Apolar lipids of shoots from 14-day-old wild-type Arabidopsis thaliana seedlings (positive-mode LC-MS)

Shoots of wild-type Col-0 Arabidopsis thaliana seedlings were harvested after 14 days of growth in vitro on medium containing a trace of DMSO, the solvent control for a tunicamycin experiment. Apolar metabolites were extracted with hot isopropanol and chloroform/methanol and profiled by reverse-phase LC-MS in positive ion mode.

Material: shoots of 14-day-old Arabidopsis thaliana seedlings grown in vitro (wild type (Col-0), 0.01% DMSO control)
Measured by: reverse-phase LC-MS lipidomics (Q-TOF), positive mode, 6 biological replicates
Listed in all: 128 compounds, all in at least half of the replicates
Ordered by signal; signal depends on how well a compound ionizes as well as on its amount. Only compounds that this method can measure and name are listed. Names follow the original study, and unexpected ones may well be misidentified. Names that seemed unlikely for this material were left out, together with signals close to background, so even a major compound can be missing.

{"Rank": 1, "Molecule": "PC 36:4"}
{"Rank": 2, "Molecule": "PC 34:2"}
{"Rank": 3, "Molecule": "MGDG 16:3_18:3"}
{"Rank": 4, "Molecule": "PC 36:3"}
{"Rank": 5, "Molecule": "PC 36:5"}
{"Rank": 6, "Molecule": "PC 34:3"}
{"Rank": 7, "Molecule": "MGDG 18:3_18:3"}
{"Rank": 8, "Molecule": "PC 36:2"}
{"Rank": 9, "Molecule": "PC 36:6"}
{"Rank": 10, "Molecule": "PC 34:1"}
{"Rank": 11, "Molecule": "DGDG 18:3_18:3"}
{"Rank": 12, "Molecule": "Coenzyme Q9"}
{"Rank": 13, "Molecule": "PC 34:4"}
{"Rank": 14, "Molecule": "DG 16:0_18:3"}
{"Rank": 15, "Molecule": "DGDG 16:3_18:3"}
{"Rank": 16, "Molecule": "DG 16:0_18:2"}
{"Rank": 17, "Molecule": "DG 18:2_18:2"}
{"Rank": 18, "Molecule": "PG 34:4"}
{"Rank": 19, "Molecule": "DG 18:2_18:3"}
{"Rank": 20, "Molecule": "TG 18:2_18:3_18:3"}
{"Rank": 21, "Molecule": "MGDG 18:2_18:3"}
{"Rank": 22, "Molecule": "PG 34:3"}
{"Rank": 23, "Molecule": "PC 34:5"}
{"Rank": 24, "Molecule": "MGDG 16:3_18:2 or MGDG 16:2_18:3"}
{"Rank": 25, "Molecule": "PG 34:2"}
{"Rank": 26, "Molecule": "TG 18:2_18:2_18:3"}
{"Rank": 27, "Molecule": "TG 18:1_18:2_18:2"}
{"Rank": 28, "Molecule": "GlcCer 18:1;O3/16:0;O"}
{"Rank": 29, "Molecule": "MGDG 16:0_18:1"}
{"Rank": 30, "Molecule": "MGDG 16:0_18:3 or MGDG 16:1_18:2"}
{"Rank": 31, "Molecule": "TG 18:2_18:2_18:2"}
{"Rank": 32, "Molecule": "SE 29:1/18:3"}
{"Rank": 33, "Molecule": "DG 18:3_18:3"}
{"Rank": 34, "Molecule": "DGDG 18:2_18:3"}
{"Rank": 35, "Molecule": "TG 18:3_18:3_18:3"}
{"Rank": 36, "Molecule": "DGDG 16:2_18:3"}
{"Rank": 37, "Molecule": "MGDG 18:2_18:2"}
{"Rank": 38, "Molecule": "TG 16:0_18:2_18:3"}
{"Rank": 39, "Molecule": "DG 18:1_18:2"}
{"Rank": 40, "Molecule": "TG 16:0_18:2_18:2"}
{"Rank": 41, "Molecule": "GlcCer 18:1;O3/24:1;O"}
{"Rank": 42, "Molecule": "TG 16:0_18:3_18:3"}
{"Rank": 43, "Molecule": "PC 34:6"}
{"Rank": 44, "Molecule": "PE 34:2"}
{"Rank": 45, "Molecule": "DGDG 16:0_18:3"}
{"Rank": 46, "Molecule": "PC 32:3"}
{"Rank": 47, "Molecule": "PE 36:5"}
{"Rank": 48, "Molecule": "LPC 18:2"}
{"Rank": 49, "Molecule": "PE 36:4"}
{"Rank": 50, "Molecule": "PG 32:1"}
{"Rank": 51, "Molecule": "GlcCer 18:1;O3/24:0;O"}
{"Rank": 52, "Molecule": "DG 18:1_18:1"}
{"Rank": 53, "Molecule": "PE 34:3"}
{"Rank": 54, "Molecule": "HexCer 18:1;O3/22:0;O"}
{"Rank": 55, "Molecule": "TG 16:0_16:0_18:2"}
{"Rank": 56, "Molecule": "SQDG 16:0_18:3"}
{"Rank": 57, "Molecule": "Plastochromanol-8"}
{"Rank": 58, "Molecule": "DGDG 16:0_18:2"}
{"Rank": 59, "Molecule": "LPC 18:3"}
{"Rank": 60, "Molecule": "DG 18:0_18:3"}
{"Rank": 61, "Molecule": "PC 32:2"}
{"Rank": 62, "Molecule": "TG 16:1_18:3_18:3"}
{"Rank": 63, "Molecule": "PG 34:1"}
{"Rank": 64, "Molecule": "TG 16:0_16:0_18:3"}
{"Rank": 65, "Molecule": "SE 28:1/18:3"}
{"Rank": 66, "Molecule": "PC 36:1"}
{"Rank": 67, "Molecule": "TG 16:0_16:0_18:1"}
{"Rank": 68, "Molecule": "SE 28:1/18:2"}
{"Rank": 69, "Molecule": "DGDG 16:0_18:1"}
{"Rank": 70, "Molecule": "beta-Sitosterol"}
{"Rank": 71, "Molecule": "Plastoquinone 8"}
{"Rank": 72, "Molecule": "LPC 16:0"}
{"Rank": 73, "Molecule": "Stigmasteryl glucoside"}
{"Rank": 74, "Molecule": "MGDG 16:2_16:3"}
{"Rank": 75, "Molecule": "TG 16:3_18:2_18:3"}
{"Rank": 76, "Molecule": "alpha-Tocopherol"}
{"Rank": 77, "Molecule": "TG 18:2_18:2_20:1"}
{"Rank": 78, "Molecule": "PC 32:0"}
{"Rank": 79, "Molecule": "PE 36:2"}
{"Rank": 80, "Molecule": "TG 18:1_18:2_20:1"}
{"Rank": 81, "Molecule": "PE 36:3"}
{"Rank": 82, "Molecule": "Cer 18:1;O3/24:0"}
{"Rank": 83, "Molecule": "TG 18:2_18:3_20:1"}
{"Rank": 84, "Molecule": "TG 18:1_18:1_20:1"}
{"Rank": 85, "Molecule": "TG 16:0_16:0_16:0"}
{"Rank": 86, "Molecule": "Campesterol glucoside"}
{"Rank": 87, "Molecule": "DGDG 16:1_18:3"}
{"Rank": 88, "Molecule": "TG 18:3_18:3_20:1"}
{"Rank": 89, "Molecule": "TG 18:1_18:2_22:1 or TG 18:2_20:1_20:1"}
{"Rank": 90, "Molecule": "PG 32:0"}
{"Rank": 91, "Molecule": "PE 36:6"}
{"Rank": 92, "Molecule": "Cer 18:1;O3/24:1;O"}
{"Rank": 93, "Molecule": "TG 16:0_18:0_18:1"}
{"Rank": 94, "Molecule": "SE 29:1/18:2"}
{"Rank": 95, "Molecule": "MGDG 18:0_18:2"}
{"Rank": 96, "Molecule": "SQDG 16:0_18:2"}
{"Rank": 97, "Molecule": "Campesterol"}
{"Rank": 98, "Molecule": "SQDG 18:2_18:3"}
{"Rank": 99, "Molecule": "DG 16:1_18:3"}
{"Rank": 100, "Molecule": "TG 16:3_18:3_18:3"}
{"Rank": 101, "Molecule": "TG 18:1_18:1_22:1 or TG 18:1_20:1_20:1"}
{"Rank": 102, "Molecule": "TG 18:0_18:1_18:1"}
{"Rank": 103, "Molecule": "MG 18:1"}
{"Rank": 104, "Molecule": "DG 16:0_18:1"}
{"Rank": 105, "Molecule": "DGDG 18:0_18:3"}
{"Rank": 106, "Molecule": "Cer 18:1;O3/26:0;O"}
{"Rank": 107, "Molecule": "SQDG 16:0_18:1"}
{"Rank": 108, "Molecule": "GlcCer 18:1;O3/26:1;O"}
{"Rank": 109, "Molecule": "MGDG 16:1_16:3"}
{"Rank": 110, "Molecule": "TG 18:2_18:3_20:0"}
{"Rank": 111, "Molecule": "TG 18:3_20:1_20:1 or TG 18:2_18:2_22:1"}
{"Rank": 112, "Molecule": "DG 16:0_16:1"}
{"Rank": 113, "Molecule": "TG 18:0_18:1_20:1"}
{"Rank": 114, "Molecule": "TG 16:0_16:0_18:0"}
{"Rank": 115, "Molecule": "MGDG 16:0_16:3"}
{"Rank": 116, "Molecule": "PC 32:1"}
{"Rank": 117, "Molecule": "DG 16:0_16:3"}
{"Rank": 118, "Molecule": "DG 18:0_18:1"}
{"Rank": 119, "Molecule": "TG 16:0_18:0_18:0"}
{"Rank": 120, "Molecule": "SE 29:0/18:2"}
{"Rank": 121, "Molecule": "SE 29:1/18:1"}
{"Rank": 122, "Molecule": "TG 16:0_18:1_20:0 or TG 18:0_18:0_18:1"}
{"Rank": 123, "Molecule": "LPC 18:1"}
{"Rank": 124, "Molecule": "TG 18:2_18:3_22:1"}
{"Rank": 125, "Molecule": "TG 18:2_20:1_22:1"}
{"Rank": 126, "Molecule": "LPE 18:2"}
{"Rank": 127, "Molecule": "TG 18:1_20:0_20:1"}
{"Rank": 128, "Molecule": "TG 18:1_20:1_22:1"}

Phosphatidylcholines and the chloroplast galactolipids MGDG and DGDG lead the list, the galactolipids mostly carrying 16:3 and 18:3 chains, as expected for green tissue of a 16:3 plant. Plastid prenyl lipids such as plastochromanol-8, plastoquinone and tocopherol, and phytosterols with their esters and glucosides, are also detected.